Maslinic acid

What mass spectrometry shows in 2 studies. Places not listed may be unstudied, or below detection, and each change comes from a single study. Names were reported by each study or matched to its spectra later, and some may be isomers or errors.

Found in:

- leaf (Osmanthus fragrans) [1 study]
- root (Prunus mume with Prunus persica) [1 study]
- root (Prunus mume) [1 study]